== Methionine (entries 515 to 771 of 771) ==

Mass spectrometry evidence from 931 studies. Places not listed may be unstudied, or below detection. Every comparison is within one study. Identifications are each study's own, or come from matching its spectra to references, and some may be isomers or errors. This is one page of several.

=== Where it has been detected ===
leaf (Triticum aestivum with Zymoseptoria tritici) — 1 study
epimastigotes (Trypanosoma cruzi) — 1 study
seminal plasma (Tursiops truncatus) — 1 study
mycelium (Verticillium dahliae) — 1 study
flower (Vitex negundo) — 1 study
stem (Vitex negundo) — 1 study
leaf (Vitex negundo) — 1 study
leaf (Zea mays) — 1 study
salt marsh sediment (microbial community) — 1 study
grassland soil (microbial community) — 1 study
pasture forage (microbial community) — 1 study
compost (microbial community) — 1 study
aerobic granular sludge (microbial community) — 1 study
soil (microbial community with Glycine max) — 1 study
cultured cells (microbial community) — 1 study
hindgut (microbial community with Apis mellifera) — 1 study
agricultural soil (microbial community) — 1 study
compost (microbial community with Agaricus bisporus) — 1 study
fermented vegetable (microbial community with Brassica napus with Allium chrysanthum) — 1 study
kefir (microbial community with Bos taurus) — 1 study
supragingival dental plaque (microbial community with Homo sapiens) — 1 study
stinky tofu brine (microbial community with Glycine max) — 1 study
coastal seawater (microbial community) — 1 study
hindgut (microbial community with Bombus terrestris) — 1 study
rhizosphere soil (microbial community with Glycine max) — 1 study

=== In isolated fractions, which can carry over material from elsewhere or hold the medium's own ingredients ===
cultured cells, culture medium (Enterococcus faecium) — 2 studies
cultured cells, culture medium (Escherichia coli) — 2 studies
cultured cells, culture medium (Saccharomyces cerevisiae) — 2 studies
cultured cells, culture medium (Acinetobacter lwoffii) — 1 study
cultured cells, culture medium (Akkermansia muciniphila) — 1 study
cultured cells, extracellular vesicles (Alicyclobacillus acidoterrestris) — 1 study
third-stage larva, culture medium (Anisakis pegreffii) — 1 study
cell suspension culture, soluble fraction (Arabidopsis thaliana) — 1 study
leaf surface, surface wash (Arabidopsis thaliana) — 1 study
root exudate, root exudates (Arrhenatherum elatius) — 1 study
cultured cells, culture medium (Aspergillus fumigatus) — 1 study
cultured cells, extracellular vesicles (Bacillus subtilis) — 1 study
cultured cells, culture medium (Bacillus subtilis) — 1 study
cultured cells, culture medium (Bifidobacterium longum) — 1 study
root apoplastic fluid, culture medium (Brassica rapa with Pseudomonas sp.) — 1 study
root exudates (Brassica rapa) — 1 study
duodenum, mucus (Camelus bactrianus) — 1 study
jejunum, mucus (Camelus bactrianus) — 1 study
ileum, mucus (Camelus bactrianus) — 1 study
cultured cells, extracellular vesicles (Coscinodiscus radiatus) — 1 study
root exudate, root exudates (Dactylis glomerata) — 1 study
flower, culture medium (Dendrobium officinale) — 1 study
culture medium (Enterobacter ludwigii) — 1 study
cultured cells, culture medium (Enterococcus faecalis) — 1 study
leaf, nanovesicles (Eruca vesicaria subsp. sativa) — 1 study
culture medium (Escherichia coli) — 1 study
cell lysate, cell extract (Escherichia coli) — 1 study
root, root exudates (Glycine max) — 1 study
seawater, dissolved metabolites (Gorgonia ventalina) — 1 study
PANC-1 cells, culture medium (Homo sapiens) — 1 study
Ect1/E6E7 cells, culture medium (Homo sapiens) — 1 study
Ect1/E6E7 cells, culture medium (Homo sapiens with Acinetobacter lwoffii) — 1 study
blastocyst, culture medium (Homo sapiens) — 1 study
glioblastoma stem cells, culture medium (Homo sapiens) — 1 study
glioblastoma stem cells, culture medium (Homo sapiens with Rattus norvegicus) — 1 study
adipocytes, culture medium (Homo sapiens) — 1 study
gastric cancer organoids, culture medium (Homo sapiens) — 1 study
HepG2 cells, culture medium (Homo sapiens) — 1 study
HCE-T cells, culture medium (Homo sapiens) — 1 study
red blood cells, erythrocytes (Homo sapiens) — 1 study
HepaRG cells, culture medium (Homo sapiens) — 1 study
hepatocytes, culture medium (Homo sapiens) — 1 study
leaf, apoplast (Hordeum vulgare) — 1 study
leaf, apoplast (Hordeum vulgare with Xanthomonas translucens) — 1 study
cultured cells, culture medium (Lacticaseibacillus rhamnosus) — 1 study
cultured cells, culture medium (Lactiplantibacillus plantarum) — 1 study
leaf surface, surface exudates (Lactuca sativa with Escherichia coli) — 1 study
cultured cells, culture medium (Marinobacter adhaerens) — 1 study
cultured cells, culture medium (Morganella morganii) — 1 study
proximal colon, mucus (Mus musculus) — 1 study
mid colon, mucus (Mus musculus) — 1 study
distal colon, mucus (Mus musculus) — 1 study
bone marrow-derived macrophages, culture medium (Mus musculus) — 1 study
MSIE cells, culture medium (Mus musculus) — 1 study
mammary epithelial organoids, culture medium (Mus musculus) — 1 study
mammary gland, culture medium (Mus musculus) — 1 study
adipocytes differentiated from stromal vascular cells, culture medium (Mus musculus) — 1 study
root, root exudates (Musa acuminata) — 1 study
seawater, dissolved metabolites (Plexaura homomalla) — 1 study
seawater, dissolved metabolites (Porites astreoides) — 1 study
cultured cells, culture medium (Proteus mirabilis) — 1 study
cultured cells, culture medium (Providencia stuartii) — 1 study
seawater, dissolved metabolites (Pseudodiploria strigosa) — 1 study
seawater, dissolved metabolites (Ramicrusta textilis) — 1 study
brain organoids, culture medium (Rattus norvegicus) — 1 study
hepatocytes, culture medium (Rattus norvegicus) — 1 study
cultured cells, culture medium (Rhizopus microsporus) — 1 study
cultured cells, culture medium (Saccharomyces cerevisiae with Weissella confusa) — 1 study
cultured cells, extracellular vesicles (Shewanella oneidensis) — 1 study
cultured cells, culture medium (Sphingomonas montis) — 1 study
cultured cells, culture medium (Staphylococcus epidermidis) — 1 study
cultured cells, culture medium (Staphylococcus saprophyticus) — 1 study
cultured cells, culture medium (Trypanosoma congolense) — 1 study
culture medium (Trypanosoma congolense) — 1 study
cultured cells, culture medium (Weissella confusa) — 1 study
seawater, dissolved fraction (microbial community) — 1 study
cultured cells, culture medium (microbial community) — 1 study
synthetic bacterial community culture, culture medium (microbial community) — 1 study
gut microbiome culture, culture medium (microbial community) — 1 study
seawater, dissolved metabolites (microbial community) — 1 study
coral reef seawater, dissolved fraction (microbial community) — 1 study
biological soil crust, soil water (microbial community) — 1 study
coral reef seawater, dissolved organic matter (microbial community) — 1 study

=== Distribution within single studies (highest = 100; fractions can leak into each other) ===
Camelus bactrianus: jejunum mucus 100, ileum mucus 82, duodenum mucus 24

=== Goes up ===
Fusarium graminearum co-culture 24 h vs 0 h, in anthers of Triticum aestivum plants at flowering: 7.8× (n=3)
DFMO vs untreated, in mouse B16 melanoma cells: 3× (n=7)
acute GvHD onset vs no GvHD, both after allogeneic stem cell transplant, in EDTA blood plasma of adults: 1.5× (n=12)
transplant recipients at acute GvHD onset vs healthy sibling donors, in EDTA blood plasma of adults: 2× (n=12)
50 g whey protein vs water drink, 60 min after drinking, in blood plasma of overweight women with prediabetes: 2.8× (n=24)
12.5 g whey protein vs water drink, 60 min after drinking, in blood plasma of overweight women with prediabetes: 1.9× (n=24)
50 g whey protein vs water drink, 120 min after drinking, in blood plasma of overweight women with prediabetes: 3.3× (n=23)
60 min after 50 g whey protein vs fasted baseline, in blood plasma of overweight women with prediabetes: 2.7× (n=24)
cholecystectomy vs sham operation, 6 weeks after surgery, in serum of C57BL/6 mice: 2.1× (n=6)
200 µM resveratrol (4 h) vs untreated, in myotubes differentiated in culture from mouse C2C12 myoblasts: 2× (n=3)
SARS-CoV-2 (24 h) vs mock, in human Calu-3 lung adenocarcinoma cells: 1.6× (n=4)
vip1-1 mutant vs wild type, both after 24 h growth, in Chlamydomonas reinhardtii cells: 1.8× (n=5)
low florfenicol vs none, both with PLA microplastics, in Auxenochlorella pyrenoidosa cells from 60-day co-cultures with lake-water bacteria: 2× (n=3)
uric acid (6400 µmol/L, 48 h) vs MRS medium alone, in conditioned MRS medium of Lacticaseibacillus rhamnosus M2b cultures: 50× (n=6)
high light vs normal light, wild type, in Chlamydomonas reinhardtii cells: 2.3× (n=4)
1 mM L-asparagine vs unsupplemented, both ASN2 deletion, in Candida glabrata cells cultured in DMEM for 3 h: 2.1× (n=6)
phosphorus stress vs nutrient replete, in cultured cells of the coccolithophore Gephyrocapsa oceanica RCC1303: 12× (n=3)
human serum vs RPMI medium, in Staphylococcus aureus strain BPH2760 cells: 2.2× (n=6)
human serum vs RPMI medium, in Staphylococcus aureus strain BPH2819 cells: 2.3× (n=6)
human serum vs RPMI medium, in Staphylococcus aureus strain BPH2900 cells: 2.1× (n=6)
human serum vs RPMI medium, in Staphylococcus aureus strain BPH2947 cells: 1.5× (n=6)
human serum vs RPMI medium, in Staphylococcus aureus strain BPH2986 cells: 1.6× (n=6)
pooled human serum vs RPMI medium (2 h), in cells of the clinical Escherichia coli isolate MS14387: 2.8× (n=5)
60 PSU vs 35 PSU salinity (24 h), in cells of Thalassiosira pseudonana CCMP 1335 cultures: 5.8× (n=5)
spxB mutant vs wild type, in Streptococcus pneumoniae D39 cells grown in chemically defined medium: 3.9× (n=6)
lctO mutant vs wild type, in Streptococcus pneumoniae D39 cells grown in chemically defined medium: 4.5× (n=6)
spxB lctO double mutant vs wild type, in Streptococcus pneumoniae D39 cells grown in chemically defined medium: 5.7× (n=6)
toluene vapour pre-exposure plus 0.1% toluene shock (60 min) vs no toluene, in efflux pump mutants, in Pseudomonas putida DOT-T1E efflux pump mutant cells (DOT-T1E-PS28 and DOT-T1E-18, pooled) grown in LB medium: 1.6× (n=8)
stationary phase (1 d) vs exponential phase, on glucose, in Escherichia coli K-12 cells grown in shake flasks: 9.7× (n=3)
stationary phase (3 d) vs exponential phase, on glucose, in Escherichia coli K-12 cells grown in shake flasks: 12× (n=3)
citZ deletion vs none, both in citB transposon mutant, in Staphylococcus aureus Newman cells grown 12 h in TSB: 2× (n=6)
ccpE deletion vs none, both in citB transposon mutant, in Staphylococcus aureus Newman cells grown 12 h in TSB: 2× (n=6)
old vs young cells, both in control medium for 3 days, in cells of the diatom Coscinodiscus radiatus RCC 7277 (intracellular metabolites): 2.3× (n=5)
Marinobacter sp. CS1 filtrate vs control medium, young cells, in cells of the diatom Coscinodiscus radiatus RCC 7277 (intracellular metabolites): 2.1× (n=5)
old vs young cells, both in control medium for 3 days, in culture medium of the diatom Coscinodiscus radiatus RCC 7277 (extracellular metabolites): 8× (n=5)
15 min nitrogen starvation vs before starvation, in wild-type Schizosaccharomyces pombe 972 h- cells grown in EMM2 medium: 5.2× (n=3)
30 min nitrogen starvation vs before starvation, in wild-type Schizosaccharomyces pombe 972 h- cells grown in EMM2 medium: 3.6× (n=3)
60 min nitrogen starvation vs before starvation, in wild-type Schizosaccharomyces pombe 972 h- cells grown in EMM2 medium: 2.9× (n=3)
UV-B for 1 h vs control light at 1 h, in Mesotaenium endlicherianum SAG 12.97 cells grown on solid medium: 1.5× (n=3)
3 h UV-B vs control light, at 4 h, in Mesotaenium endlicherianum SAG 12.97 cells grown on solid medium: 1.9× (n=3)
3 h UV-B vs control light, at 5 h, in Mesotaenium endlicherianum SAG 12.97 cells grown on solid medium: 1.5× (n=3)
3 h UV-B vs control light, at 6 h, in Mesotaenium endlicherianum SAG 12.97 cells grown on solid medium: 1.9× (n=3)
definitive endoderm vs pluripotent stem cells, wild type, in definitive endoderm cells differentiated from human pluripotent stem cells vs human pluripotent stem cells: 2× (n=8)
DSS-induced colitis vs untreated control, in feces of adult C57BL/6J mice: 4.7× (n=8)
high-fat diet vs control diet, in feces of mice: 2.5× (n=3)
bacterial colonization vs germ-free, at 9 weeks, in feces of gnotobiotic C57BL/6J mice: 1.5× (n=4)
bacteria plus yeast colonization vs germ-free, at 9 weeks, in feces of gnotobiotic C57BL/6J mice: 1.7× (n=4)
bacteria plus yeasts vs yeasts alone, at 4 weeks, in feces of gnotobiotic C57BL/6J mice: 3.2× (n=3)
inflammatory bowel disease vs healthy controls, in human feces: 2.4× (n=43)
fermentation day 5 vs day 0, in Huang Suan fermented vegetable made from young rapeseed pods and Allium chrysanthum: 4.1× (n=3)
fermentation day 10 vs day 0, in Huang Suan fermented vegetable made from young rapeseed pods and Allium chrysanthum: 4× (n=3)
fermentation day 15 vs day 0, in Huang Suan fermented vegetable made from young rapeseed pods and Allium chrysanthum: 3.3× (n=3)
fermentation day 20 vs day 0, in Huang Suan fermented vegetable made from young rapeseed pods and Allium chrysanthum: 3.6× (n=3)
grown at Gatersleben vs grown at Hohenheim (same 40 varieties), in flour milled from grain of 40 old and modern Triticum aestivum winter wheat varieties: 3.4× (n=40)
Semen Cuscutae flavonoids 120 mg/kg daily vs saline, both under chronic unpredictable mild stress, in hippocampus of male C57BL/6J mice: 2.3× (n=6)
shredding (high-intensity wounding) vs intact head, 12 h storage, in harvested broccoli (Brassica oleracea var. italica) florets: 3.4× (n=6)
hyperosmotic 380 mOsm vs 280 mOsm control (24 h), in human IOBA-NHC conjunctival epithelial cells: 1.9× (n=5)
hyperosmotic 480 mOsm vs 280 mOsm control (24 h), in human IOBA-NHC conjunctival epithelial cells: 1.6× (n=5)
PEG-6000 osmotic stress (48 h) vs before treatment, in leaves of Zea mays B73 seedlings: 1.8× (n=3)
virulent Psm ES4326 vs mock infiltration (48 h), local leaves, in infiltrated local rosette leaves of 4-5-week-old Arabidopsis thaliana Col-0 plants: 2.6× (n=6)
P. syringae DC3000 vs mock (72 h), wild type Col-0, in leaves of 5-week-old Arabidopsis thaliana plants (Col-0 background): 2.9× (n=4)
P. syringae DC3000 vs mock (24 h), med16 mutant, in leaves of 5-week-old Arabidopsis thaliana plants (Col-0 background): 3.7× (n=4)
P. syringae DC3000 vs mock (72 h), med16 mutant, in leaves of 5-week-old Arabidopsis thaliana plants (Col-0 background): 13× (n=4)
P. syringae DC3000 vs mock (72 h), med18 mutant, in leaves of 5-week-old Arabidopsis thaliana plants (Col-0 background): 3.7× (n=4); this study has 8 more such comparisons
intermittent fasting vs control, in liver tissue of mice with MAFLD-associated hepatocellular carcinoma: 1.8× (n=5)
methionine added vs no essential amino acids (6 h), in primary mammary epithelial cells of dairy cows (Bos taurus) expanded in culture: 2.8× (n=6)
residual vs tumor, in spent culture medium of 3D organoids grown from primary mammary epithelial cells of TetO-cMYC/TetO-Neu/MMTV-rtTA mice: 2.7× (n=4)
2E,4E-decadienoic acid (35 µg/mL, 24 h) vs untreated, in mycelia of Phytophthora nicotianae strain JM01 grown in oat liquid medium: 1.6× (n=6)
pollinated vs unpollinated, 2 days after anthesis, wild type, in ovaries of Solanum lycopersicum cv. Micro-Tom plants: 2.6× (n=6)
MMD knockout vs non-targeting control, in human OVCAR-8 ovarian carcinoma cells: 1.5× (n=3)
antibody staining plus FACS sorting vs direct pelleting, in thioglycollate-elicited peritoneal macrophages from C57BL/6 mice: 2.8× (n=5)
GABA during elicitation vs no GABA, both M1-polarized for 12 h, in thioglycolate-elicited peritoneal macrophages of mice, adherence-purified in culture: 1.7× (n=6)
4-day antibiotics vs untreated, proximal colon, in mucus layer scraped from the proximal colon of mice: 1.7× (n=8)
chemical plus bio-organic fertilizer vs chemical fertilizer alone, in roots of Nicotiana tabacum plants grown in rhizoboxes: 1.5× (n=3)
mto1 mutant vs Col-0 wild type, in roots of 18-day-old Arabidopsis thaliana plants grown on MS medium with 1% sucrose: 6× (n=16)
42 vs 28 days after flowering, cultivar 9311, in developing grains of field-grown Oryza sativa: 1.5× (n=4)
42 vs 28 days after flowering, cultivar Nipponbare, in developing grains of field-grown Oryza sativa: 1.5× (n=4)
27 h vs 15 h imbibition, Col seeds, in non-dormant imbibed seeds of Arabidopsis thaliana: 1.7× (n=3)
gonadotropin-treated idiopathic hypogonadotropic hypogonadism vs healthy, in seminal plasma of men: 3× (n=13)
mto1 mutant vs wild type, in aerial parts of 18-day-old Arabidopsis thaliana Col-0 seedlings grown on MS agar with 1% sucrose: 32× (n=13)
salt stress then 3-day recovery vs no salt, in shoots of hydroponically grown peanut (Arachis hypogaea cv. Luhua 14) seedlings: 3× (n=6)
deoxynivalenol vs water mock at 24 h, cultivar Remus, in treated spikelets with rachis from flowering ears of Triticum aestivum: 1.9× (n=5)
deoxynivalenol vs water mock at 48 h, cultivar Remus, in treated spikelets with rachis from flowering ears of Triticum aestivum: 2× (n=5)
deoxynivalenol vs water mock at 12 h, parent line CM, in treated spikelets with rachis from flowering ears of Triticum aestivum: 1.7× (n=5)
deoxynivalenol vs water mock at 48 h, near-isogenic line C2, in treated spikelets with rachis from flowering ears of Triticum aestivum: 1.5× (n=4); this study has 5 more such comparisons
sonication 30 min at 20 °C vs no sonication, in tempe made from Glycine max soybeans fermented with a Rhizopus starter: 1.8× (n=3)
CE3027 scion vs CE3130 scion, both on CE3130 rootstock, in tubers of greenhouse-grown diploid potato lines: 1.9× (n=5)

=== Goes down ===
Newcastle disease virus infection (MOI 3, 24 h) vs mock, in human A549 lung carcinoma cells: 1.9× (n=5)
10 mM lactic acid vs control medium (12 days), in human T cells expanded in culture from peripheral blood mononuclear cells after anti-CD3/CD28 activation: 1.8× (n=4)
stationary phase vs exponential phase, axenic amastigotes, in axenic amastigotes of Leishmania lainsoni EGFP clone: 3.5× (n=4)
potassium antimonyl tartrate (48 h) vs untreated exponential phase, axenic amastigotes, in axenic amastigotes of Leishmania lainsoni EGFP clone: 1.8× (n=4)
1 week of wheel-running exercise vs sedentary, in blood plasma of C57BL/6 mice: 3.3× (n=3)
hyperinsulinaemic androgen excess vs healthy, in blood serum of adolescent girls: 2.2× (n=12)
A. muciniphila and L. johnsonii extracellular vesicles vs none, both with ochratoxin A, in blood serum of male C57BL/6 mice: 1.7× (n=6)
high-fat diet vs normal diet, both with LPS, in blood serum of LPS-treated mice: 2.6× (n=6)
critical vs asymptomatic COVID-19, in serum of adult COVID-19 patients without major comorbidities: 2× (n=5)
calorie restriction in two meals (fasted overnight) vs ad libitum feeding (not fasted), in blood serum of 87-week-old female C57BL/6J mice: 1.6× (n=8)
Coxsackievirus A6 infection (3 dpi) vs uninfected, in brain of ICR mice: 2.7× (n=6)
Coxsackievirus A6 infection (5 dpi) vs uninfected, in brain of ICR mice: 3.1× (n=6)
Envigo (hyperparasitemia-susceptible) vs Jackson (resistant) vendor mice, in cecal content of 7-week-old female C57BL/6 mice: 1.8× (n=6)
14-day nutrient starvation vs 24 h growth, vip1-1 mutant, in Chlamydomonas reinhardtii cells: 1.8× (n=5)
acid stress at pH 2.5 vs control at pH 4.0, in exosomes (extracellular vesicles) isolated from cultures of Alicyclobacillus acidoterrestris DSM 3922: 38× (n=4)
ASN2 deletion vs wild type, in Candida glabrata cells cultured in DMEM for 3 h: 3× (n=6)
nitrogen stress vs nutrient replete, in cultured cells of the haptophyte Prymnesium (Chrysochromulina) polylepis CCMP1757: 2.7× (n=3)
RPMI + galactose vs RPMI + glucose, in cells of Streptococcus pneumoniae blood isolate 4559 (serotype 14): 4.3× (n=6)
RPMI + galactose vs RPMI + glucose, in cells of Streptococcus pneumoniae ear isolate 947 (serotype 14): 1.9× (n=6)
pooled human serum vs RPMI 1640 medium, in cells of Streptococcus pyogenes strain HKU419 (M1T1): 1.8× (n=6)
pooled human serum vs RPMI 1640 medium, in cells of Streptococcus pyogenes strain 5448 (M1T1): 2.1× (n=6)
pooled human serum vs RPMI 1640 medium, in cells of Streptococcus pyogenes strain SP444 (M4): 1.5× (n=6)
pooled human serum vs RPMI 1640 medium, in cells of Streptococcus pyogenes strain PS006 (M28): 2.6× (n=6)
pooled human serum vs RPMI 1640 medium, in cells of Streptococcus pyogenes strain PS003 (M77): 1.7× (n=6)
adapted citZ mutant vs initial transformant, both carrying pD4-19, in Staphylococcus aureus RN4220 cells grown 5 h in basic medium: 1.8× (n=3)
Mameliella sp. CS4 filtrate vs control medium, young cells, in cells of the diatom Coscinodiscus radiatus RCC 7277 (intracellular metabolites): 2× (n=5)
Marinobacter sp. CS1 filtrate vs control medium, old cells, in cells of the diatom Coscinodiscus radiatus RCC 7277 (intracellular metabolites): 2.3× (n=5)
Mameliella sp. CS4 filtrate vs control medium, old cells, in cells of the diatom Coscinodiscus radiatus RCC 7277 (intracellular metabolites): 4.6× (n=5)
8 weeks after transfer to LBNL (LBNL chow) vs at UNC (UNC chow), in feces of Collaborative Cross mice: 3.1× (n=48)
hypoxic-ischemic brain damage vs sham surgery, both given saline, in colonic and rectal feces of neonatal Wistar rats: 2× (n=6)
72 h vs 0 h of medium conditioning by cells, in culture medium of human HepG2 cells: 7.6× (n=3, technical repeats)
colonized with full BeeCom vs microbiota-deprived, in hindguts of gnotobiotic Apis mellifera carnica worker bees: 1.7× (n=10)
unilateral ischemia-reperfusion vs sham surgery (day 10), in kidney of adult male C57BL/6 mice: 5.3× (n=4)
unilateral ureteral obstruction (14 days) vs sham, Insig1 flox/flox controls, in left kidneys of male C57BL/6J mice: 1.7× (n=5)
L4 larvae (from dolphin) vs L3 larvae (from hake), in whole larvae of the parasitic nematode Anisakis simplex: 8.3× (n=4)
rhamnolipid Rh-Est-C12 vs mock spray, both inoculated with Z. tritici, 5 days after treatment, in third leaves of Triticum aestivum cv. Alixan plants: 1.6× (n=9)
postnatal day 3 vs embryonic day 18, in lenses of wild-type C57BL/6J mice: 1.9× (n=4)
high altitude (4250 m) vs low altitude (2960 m) population, in liver of adult male wild toad-headed lizards (Phrynocephalus vlangalii): 1.8× (n=10)
tumor (oncogenes induced) vs normal (never induced), in spent culture medium of 3D organoids grown from primary mammary epithelial cells of TetO-cMYC/TetO-Neu/MMTV-rtTA mice: 3× (n=4)
procera mutant vs wild type, at anthesis, in ovaries of Solanum lycopersicum cv. Micro-Tom plants: 1.5× (n=6)
stationary phase vs exponential phase, promastigotes, in promastigotes of Leishmania lainsoni EGFP clone: 2.8× (n=4)
potassium antimonyl tartrate (48 h) vs untreated exponential phase, promastigotes, in promastigotes of Leishmania lainsoni EGFP clone: 2.7× (n=3)
fourth vs first sampling (60 days later), monocropping, in roots of Paeonia lactiflora (white peony) plants: 4.1× (n=3)
fourth vs first sampling (60 days later), tea intercropping, in roots of Paeonia lactiflora (white peony) plants: 3.5× (n=3)
high-protein low-oil substitution line vs Suinong14, in roots of Glycine max plants at 85 days: 1.7× (n=6)
intensive feeding on total mixed ration vs pasture grazing (60 days), in rumen fluid of Zhongdian yaks: 3× (n=7)
10 vs 7 days after flowering, cultivar 9311, in developing grains of field-grown Oryza sativa: 1.8× (n=4)
14 vs 10 days after flowering, cultivar 9311, in developing grains of field-grown Oryza sativa: 2.1× (n=4)
28 vs 14 days after flowering, cultivar 9311, in developing grains of field-grown Oryza sativa: 2× (n=4)
28 vs 14 days after flowering, cultivar Nipponbare, in developing grains of field-grown Oryza sativa: 3.5× (n=4); this study has 2 more such comparisons
flowering vs vegetative stage (stem), in stems of Peucedanum praeruptorum plants: 3.6× (n=3)
fruiting vs vegetative stage (stem), in stems of Peucedanum praeruptorum plants: 2.6× (n=3)
60 days vs 0 days of fermentation, in Changsha stinky tofu fermentation brine: 2.6× (n=6)
sonication 15 min at 20 °C vs no sonication, in tempe made from Glycine max soybeans fermented with a Rhizopus starter: 1.5× (n=3)
120 vs 90 days after planting, in tubers of 'Tiegun' yam (Dioscorea polystachya): 2.1× (n=6)
150 vs 90 days after planting, in tubers of 'Tiegun' yam (Dioscorea polystachya): 2.2× (n=6)

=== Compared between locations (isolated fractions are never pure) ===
colonic vs duodenal contents, control mice, in Mus musculus: 2.3× lower (n=6)
ileal vs duodenal Peyer's patches, in Camelus bactrianus mucus: 3.2× higher (n=6)
liver vs dorsal skin, both after ethanol alone, in Mus musculus: 3× lower (n=3)
root vs leaf, vegetative stage, in Peucedanum praeruptorum: 7.7× higher (n=3)
stem vs leaf, vegetative stage, in Peucedanum praeruptorum: 8× higher (n=3)